Title: Thr-Met

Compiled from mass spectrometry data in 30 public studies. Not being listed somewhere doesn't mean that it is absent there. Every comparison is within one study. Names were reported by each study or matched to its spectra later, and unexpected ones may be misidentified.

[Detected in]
* feces (Mus musculus) — 5 studies
* feces (Homo sapiens) — 3 studies
* intestinal contents (Larimichthys crocea) — 2 studies
* colon contents (Mus musculus) — 2 studies
* intestinal contents (Acrossocheilus fasciatus) — 1 study
* feces (Andrias davidianus) — 1 study
* root (Arabidopsis thaliana) — 1 study
* polyp (Aurelia coerulea) — 1 study
* polyp (Aurelia coerulea with Bacillus paramycoides) — 1 study
* cultured cells (Bacillus siamensis) — 1 study
* rumen fluid (Capra hircus) — 1 study
* seed (Chenopodium album) — 1 study
* seed (Chenopodium formosanum) — 1 study
* seed (Chenopodium quinoa) — 1 study
* intestine (Ctenopharyngodon idella) — 1 study
* intestine (Eleutheronema tetradactylum) — 1 study
* cecum (Gallus gallus) — 1 study
* vagina (Homo sapiens) — 1 study
* cultured cells (Microcystis aeruginosa) — 1 study
* cecal contents (Mus musculus) — 1 study
* intestine (Mus musculus) — 1 study
* gut contents (Mus musculus) — 1 study
* flower (Piper sarmentosum) — 1 study
* fruit (Piper sarmentosum) — 1 study
* stem (Piper sarmentosum) — 1 study
* feces (Rattus norvegicus) — 1 study

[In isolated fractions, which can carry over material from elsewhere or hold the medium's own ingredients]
* cell suspension culture, soluble fraction (Arabidopsis thaliana) — 1 study
* cultured cells, culture medium (Rhizopus microsporus) — 1 study

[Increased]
* co-culture with Bacillus SG15 vs seawater, 32 days, in polyps of the moon jellyfish Aurelia coerulea: 1.8-fold (n=6)

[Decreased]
* cefaclor exposure vs no antibiotic, in feces of male C57BL/6J mice: 8-fold (n=10)